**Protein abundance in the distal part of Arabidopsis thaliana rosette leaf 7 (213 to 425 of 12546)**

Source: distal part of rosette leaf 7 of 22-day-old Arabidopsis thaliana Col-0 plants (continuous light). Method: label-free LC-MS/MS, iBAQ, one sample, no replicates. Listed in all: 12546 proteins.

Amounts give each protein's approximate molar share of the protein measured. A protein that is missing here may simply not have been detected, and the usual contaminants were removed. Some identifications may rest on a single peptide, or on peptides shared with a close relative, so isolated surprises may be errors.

gene,protein_name,share (%)
FTSH1,"ATP-dependent zinc metalloprotease FTSH 1, chloroplastic",0.09
PSRP2,Small ribosomal subunit protein cS22,0.09
CYFBP,"Fructose-1,6-bisphosphatase, cytosolic",0.089
At3g63540,"Thylakoid lumenal 19 kDa protein, chloroplastic",0.089
GRXC2,Glutaredoxin-C2,0.088
OASA1,Cysteine synthase 1,0.088
PETs,"Polyprotein of EF-Ts, chloroplastic",0.087
RPL27B,Large ribosomal subunit protein eL27y,0.087
EIF4A1,Eukaryotic initiation factor 4A-1,0.087
CURT1A,"Protein CURVATURE THYLAKOID 1A, chloroplastic",0.087
At3g58610,"Ketol-acid reductoisomerase, chloroplastic",0.087
PGK3,"Phosphoglycerate kinase 3, cytosolic",0.086
PCAP1,Plasma membrane-associated cation-binding protein 1,0.086
rpl16,Large ribosomal subunit protein uL16c,0.086
FSD1,"Superoxide dismutase [Fe] 1, chloroplastic",0.085
RPP3B,Large ribosomal subunit protein P3y,0.085
At1g03680,"Thioredoxin M1, chloroplastic",0.085
RPE,"Ribulose-5-phosphate-3-epimerase, chloroplastic",0.084
ADH2,Alcohol dehydrogenase class-3,0.083
RPL12B,Large ribosomal subunit protein uL11y,0.083
PPA6,"Soluble inorganic pyrophosphatase 6, chloroplastic",0.083
At3g02730,"Thioredoxin F1, chloroplastic",0.082
RPS15AA,Small ribosomal subunit protein uS8z/uS8w,0.082
At5g06290,"2-Cys peroxiredoxin BAS1-like, chloroplastic",0.082
PRXQ,"Peroxiredoxin Q, chloroplastic",0.082
RPP0B,Large ribosomal subunit protein uL10y,0.082
RPL7AB,Large ribosomal subunit protein eL8y,0.082
STR16,"Thiosulfate sulfurtransferase 16, chloroplastic",0.081
PRXIIB,Peroxiredoxin-2B,0.081
AED3,Aspartyl protease AED3,0.081
CHLI2,"Magnesium-chelatase subunit ChlI-2, chloroplastic",0.08
RPL5,Large ribosomal subunit protein uL5c,0.08
At3g47070,Uncharacterized protein At3g47070,0.08
RPS17,Small ribosomal subunit protein uS17c,0.08
VDAC3,Mitochondrial outer membrane protein porin 3,0.08
VHA-E1,V-type proton ATPase subunit E1,0.08
XTH4,Xyloglucan endotransglucosylase/hydrolase protein 4,0.079
RPS19A,Small ribosomal subunit protein eS19z,0.079
ENODL2,Early nodulin-like protein 2,0.079
At5g14910,AT5g14910/F2G14_30,0.079
CHLM,"Magnesium protoporphyrin IX methyltransferase, chloroplastic",0.078
LFNR2,"Ferredoxin--NADP reductase, leaf isozyme 2, chloroplastic",0.077
At1g09310,T31J12.3 protein,0.077
PRF1,Profilin-1,0.077
At2g45180,At2g45180,0.077
MTHFR1,Methylenetetrahydrofolate reductase (NADH) 1,0.077
At1g54780,"UPF0603 protein At1g54780, chloroplastic",0.077
RPL21A,Large ribosomal subunit protein eL21z/eL21y,0.077
CBBY,CBBY-like protein,0.076
LHCA4,"Chlorophyll a-b binding protein 4, chloroplastic",0.076
GLO2,Glycolate oxidase 2,0.076
ACR11,ACT domain-containing protein ACR11,0.076
RPL34C,Large ribosomal subunit protein eL34x,0.075
At2g10940,At2g10940/F15K19.1,0.075
RPS7C,Small ribosomal subunit protein eS7x,0.075
RPS23B,Small ribosomal subunit protein uS12y,0.074
SHM4,Serine hydroxymethyltransferase 4,0.073
APS1,"ATP sulfurylase 1, chloroplastic",0.072
PSBO2,"Oxygen-evolving enhancer protein 1-2, chloroplastic",0.072
GAPA2,"Glyceraldehyde-3-phosphate dehydrogenase GAPA2, chloroplastic",0.072
CYP74A,"Allene oxide synthase, chloroplastic",0.072
rps15,Small ribosomal subunit protein uS15c,0.072
At2g37660,"Uncharacterized protein At2g37660, chloroplastic",0.072
RPL6A,Large ribosomal subunit protein eL6z,0.071
STR4,"Rhodanese-like domain-containing protein 4, chloroplastic",0.071
RAN1,GTP-binding nuclear protein Ran-1,0.069
RPL4,Large ribosomal subunit protein uL4c,0.069
CSD2,"Superoxide dismutase [Cu-Zn] 2, chloroplastic",0.069
At4g18440,Adenylosuccinate lyase,0.068
AHA1,"ATPase 1, plasma membrane-type",0.068
PDX13,Pyridoxal 5'-phosphate synthase subunit PDX1.3,0.068
At1g71500,Uncharacterized protein At1g71500,0.067
CSD1,Superoxide dismutase [Cu-Zn] 1,0.066
MDAR1,"Monodehydroascorbate reductase 1, peroxisomal",0.066
RPL11,Large ribosomal subunit protein uL11c,0.066
At1g29670,GDSL esterase/lipase At1g29670,0.065
ACBP6,Acyl-CoA-binding domain-containing protein 6,0.065
RPL13B,Large ribosomal subunit protein eL13z,0.064
ML3,MD-2-related lipid-recognition protein 3,0.064
ASP5,"Aspartate aminotransferase, chloroplastic",0.064
RPL31,Large ribosomal subunit protein bL31c,0.064
MSD1,"Superoxide dismutase [Mn] 1, mitochondrial",0.064
TL29,"Thylakoid lumenal 29 kDa protein, chloroplastic",0.063
ALDH11A3,NADP-dependent glyceraldehyde-3-phosphate dehydrogenase,0.063
MET1,"Protein MET1, chloroplastic",0.063
CP29A,"29 kDa ribonucleoprotein, chloroplastic",0.062
NIR1,"Ferredoxin--nitrite reductase, chloroplastic",0.062
CP33,"RNA-binding protein CP33, chloroplastic",0.061
DTC,Mitochondrial dicarboxylate/tricarboxylate transporter DTC,0.061
CDSP32,"Thioredoxin-like protein CDSP32, chloroplastic",0.061
CPX1,"Coproporphyrinogen-III oxidase 1, chloroplastic",0.061
At5g01750,Protein LURP-one-related 15,0.061
At3g08030,Uncharacterized protein At3g08030,0.06
PPC2,Phosphoenolpyruvate carboxylase 2,0.06
RIDA,"Reactive Intermediate Deaminase A, chloroplastic",0.06
GSTU19,Glutathione S-transferase U19,0.06
GRF4,14-3-3-like protein GF14 phi,0.06
P23-1,Co-chaperone protein p23-1,0.06
AOR,"NADPH-dependent alkenal/one oxidoreductase, chloroplastic",0.059
BSD2,"Protein BUNDLE SHEATH DEFECTIVE 2, chloroplastic",0.059
RACK1A,Small ribosomal subunit protein RACK1z,0.059
PORC,"Protochlorophyllide reductase C, chloroplastic",0.059
VDAC2,Mitochondrial outer membrane protein porin 2,0.059
LHB1B2,,0.058
PPL1,"PsbP-like protein 1, chloroplastic",0.058
GSTF10,Glutathione S-transferase F10,0.058
At3g26450,"Major latex protein, putative",0.058
At5g58330,"Malate dehydrogenase [NADP], chloroplastic",0.058
MPT3,"Mitochondrial phosphate carrier protein 3, mitochondrial",0.058
rps5,Small ribosomal subunit protein uS5c,0.058
AT5G44020,,0.057
RPS3AB,Small ribosomal subunit protein eS1y,0.057
HCF136,"Photosystem II stability/assembly factor HCF136, chloroplastic",0.057
CURT1B,"Protein CURVATURE THYLAKOID 1B, chloroplastic",0.056
HSP90-5,"Heat shock protein 90-5, chloroplastic",0.056
MPPalpha1,"Probable mitochondrial-processing peptidase subunit alpha-1, mitochondrial",0.056
At2g21530,At2g21530,0.056
GSTF8,"Glutathione S-transferase F8, chloroplastic",0.056
HEME2,"Uroporphyrinogen decarboxylase 2, chloroplastic",0.056
LHCB2.2,"Chlorophyll a-b binding protein 2.2, chloroplastic",0.056
ANN1,Annexin D1,0.056
At1g49750,At1g49750,0.055
GLX1,Lactoylglutathione lyase GLX1,0.055
APE1,,0.055
SIR,"Assimilatory sulfite reductase (ferredoxin), chloroplastic",0.055
AVP1,Pyrophosphate-energized vacuolar membrane proton pump 1,0.055
RPL21,Large ribosomal subunit protein bL21c,0.055
At5g22580,Stress-response A/B barrel domain-containing protein At5g22580,0.055
TUBB6,Tubulin beta-6 chain,0.055
At3g47520,"Malate dehydrogenase, chloroplastic",0.055
At1g52740,Probable histone H2A variant 3,0.055
TPT,"Triose phosphate/phosphate translocator TPT, chloroplastic",0.055
HTR2,Histone H3.1,0.055
PIP2-1,Aquaporin PIP2-1,0.055
PSBT,"Photosystem II 5 kDa protein, chloroplastic",0.054
GAD2,Glutamate decarboxylase 2,0.054
RPS18A,Small ribosomal subunit protein uS13z/uS13y/uS13x,0.054
RPS16A,Small ribosomal subunit protein uS9z,0.054
PIP2-7,Aquaporin PIP2-7,0.054
PRXIIF,"Peroxiredoxin-2F, mitochondrial",0.054
At1g15320,Seed dormancy control protein,0.054
XTH7,Probable xyloglucan endotransglucosylase/hydrolase protein 7,0.054
H2B,Histone H2B.6,0.054
TIG,"Trigger factor-like protein TIG, Chloroplastic",0.054
PIP2-2,Aquaporin PIP2-2,0.053
At3g08740,Elongation factor P (EF-P) family protein,0.053
RPS26B,Small ribosomal subunit protein eS26z,0.053
ADG2,"Glucose-1-phosphate adenylyltransferase large subunit 1, chloroplastic",0.053
OMT1,Flavone 3'-O-methyltransferase 1,0.053
CORI3,Cystine lyase CORI3,0.053
FTRC,"Ferredoxin-thioredoxin reductase catalytic chain, chloroplastic",0.053
CCH,Copper transport protein CCH,0.053
RPL17B,Large ribosomal subunit protein uL22y,0.053
RPL10C,Large ribosomal subunit protein uL16x,0.053
MLP423,MLP-like protein 423,0.052
AOC2,"Allene oxide cyclase 2, chloroplastic",0.052
BGLU18,Beta-D-glucopyranosyl abscisate beta-glucosidase,0.052
PSB28,"Photosystem II reaction center PSB28 protein, chloroplastic",0.052
LLP,Lectin-like protein,0.051
At1g29660,GDSL esterase/lipase At1g29660,0.051
THFS,Formate--tetrahydrofolate ligase,0.051
RPL36C,Large ribosomal subunit protein eL36x,0.051
RPS28C,Small ribosomal subunit protein eS28x,0.051
PME3,Pectinesterase/pectinesterase inhibitor 3,0.051
At1g14810,Semialdehyde dehydrogenase family protein,0.051
FBA5,"Fructose-bisphosphate aldolase 5, cytosolic",0.05
UGP1,UTP--glucose-1-phosphate uridylyltransferase 1,0.05
CSD3,Superoxide dismutase [Cu-Zn] 3,0.05
RPS11C,Small ribosomal subunit protein uS17x,0.05
PSB27-1,"Photosystem II repair protein PSB27-H1, chloroplastic",0.049
PIP1-3,Aquaporin PIP1-3,0.049
VTE3,"2-methyl-6-phytyl-1,4-hydroquinone methyltransferase, chloroplastic",0.049
RPL24,Large ribosomal subunit protein uL24c,0.048
PSAG,"Photosystem I reaction center subunit V, chloroplastic",0.048
At1g78830,EP1-like glycoprotein 2,0.048
AT1G17100,,0.048
RPL7B,Large ribosomal subunit protein uL30y,0.048
GLYR1,Glyoxylate/succinic semialdehyde reductase 1,0.048
PDIL1-1,Protein disulfide isomerase-like 1-1,0.048
AT1G15140,,0.047
MYH,Adenine DNA glycosylase,0.047
ADF3,Actin-depolymerizing factor 3,0.047
RPS27B,Small ribosomal subunit protein eS27y,0.047
BOU,Mitochondrial carnitine/acylcarnitine carrier-like protein,0.047
CAD9,Probable cinnamyl alcohol dehydrogenase 9,0.047
CYP38,"Peptidyl-prolyl cis-trans isomerase CYP38, chloroplastic",0.047
PLDALPHA1,Phospholipase D alpha 1,0.047
At1g78850,EP1-like glycoprotein 3,0.047
HSP90-7,Endoplasmin homolog,0.047
KAS1,"3-oxoacyl-[acyl-carrier-protein] synthase I, chloroplastic",0.047
DAP,"LL-diaminopimelate aminotransferase, chloroplastic",0.046
RPS27D,Small ribosomal subunit protein eS27w,0.046
ACP4,"Acyl carrier protein 4, chloroplastic",0.046
PLAT1,PLAT domain-containing protein 1,0.046
RPL10,Large ribosomal subunit protein uL10c,0.046
GLYK,"D-glycerate 3-kinase, chloroplastic",0.046
At3g12390,Nascent polypeptide-associated complex subunit alpha-like protein 1,0.046
PER12,Peroxidase 12,0.045
SDH,Sorbitol dehydrogenase,0.045
CLPP5,"ATP-dependent Clp protease proteolytic subunit 5, chloroplastic",0.045
MPH1,Protein MAINTENANCE OF PSII UNDER HIGH LIGHT 1,0.045
IMDH1,"3-isopropylmalate dehydrogenase 1, chloroplastic",0.045
CPN10-2,"10 kDa chaperonin 2, chloroplastic",0.045
RPS16-1,Small ribosomal subunit protein bS16cy,0.044
RPL27,Large ribosomal subunit protein bL27c,0.044
FKBP12,Peptidyl-prolyl cis-trans isomerase FKBP12,0.044
PDH2,"Pyruvate dehydrogenase E1 component subunit beta-1, mitochondrial",0.044
PAP6,"Plastid-lipid-associated protein 6, chloroplastic",0.044
ARGAH2,"Arginase 2, chloroplastic/mitochondrial",0.044
GLN1-2,Glutamine synthetase cytosolic isozyme 1-2,0.044
EBP1,ERBB-3 BINDING PROTEIN 1,0.044
RPL8A,Large ribosomal subunit protein uL2z,0.044
MSR4,"Peptide methionine sulfoxide reductase A4, chloroplastic",0.044